**Escherichia coli BW25113 metabolites during growth at 42 °C versus 37 °C on glucose**

E. coli K-12 strain BW25113 was grown on glucose in M9 minimal medium in shake flasks at either 42 °C or the standard 37 °C, and sampled in exponential phase. The elevated temperature was applied throughout growth, so this reflects adaptation to sustained mild heat rather than an acute heat shock. Primary metabolites were quantified by targeted LC-MS/MS against a 13C-labelled E. coli internal standard.

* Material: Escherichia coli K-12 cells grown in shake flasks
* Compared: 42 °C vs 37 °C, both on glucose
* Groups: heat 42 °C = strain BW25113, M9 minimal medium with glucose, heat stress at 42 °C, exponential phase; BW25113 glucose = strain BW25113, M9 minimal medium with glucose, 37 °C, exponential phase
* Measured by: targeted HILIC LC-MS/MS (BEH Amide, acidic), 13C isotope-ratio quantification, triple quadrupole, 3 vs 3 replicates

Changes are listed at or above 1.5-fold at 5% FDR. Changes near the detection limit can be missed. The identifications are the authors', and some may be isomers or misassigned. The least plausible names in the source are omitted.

Of 67 compounds tested, 13 were higher and 5 lower in “heat 42 °C” than in “BW25113 glucose”.

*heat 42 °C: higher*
{"Compound": "2-Isopropylmalic acid", "Factor": "6.3×", "Same direction in": "3/3"}
{"Compound": "cAMP", "Factor": "5.1×", "Same direction in": "3/3"}
{"Compound": "Guanosine", "Factor": "4×", "Same direction in": "3/3"}
{"Compound": "Coenzyme A", "Factor": "3×", "Same direction in": "3/3"}
{"Compound": "Phosphoserine", "Factor": "2.6×", "Same direction in": "3/3"}
{"Compound": "GMP", "Factor": "2.2×", "Same direction in": "3/3"}
{"Compound": "O-Acetylserine", "Factor": "2.2×", "Same direction in": "3/3"}
{"Compound": "6-Phosphogluconic acid", "Factor": "1.9×", "Same direction in": "3/3"}
{"Compound": "Succinyl-CoA", "Factor": "1.9×", "Same direction in": "3/3"}
{"Compound": "Cytidine", "Factor": "1.7×", "Same direction in": "3/3"}
{"Compound": "Fructose 1,6-bisphosphate", "Factor": "1.6×", "Same direction in": "3/3"}
{"Compound": "Xanthine", "Factor": "1.6×", "Same direction in": "3/3"}
{"Compound": "AMP", "Factor": "1.5×", "Same direction in": "3/3"}

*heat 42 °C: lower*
{"Compound": "GABA", "Factor": "5.8×", "Same direction in": "3/3"}
{"Compound": "N-(2,3-Dihydroxybenzoyl)serine", "Factor": "2.1×", "Same direction in": "3/3"}
{"Compound": "5-Methyltetrahydrofolic acid", "Factor": "1.8×", "Same direction in": "3/3"}
{"Compound": "Shikimate 3-phosphate", "Factor": "1.7×", "Same direction in": "3/3"}
{"Compound": "Valine", "Factor": "1.7×", "Same direction in": "3/3"}

At 42 °C, 2-isopropylmalate (6.3x), cAMP (5.1x) and guanosine (4.0x) are higher. GABA (5.8x) is lower. Part of this pattern is also seen in stationary-phase cells.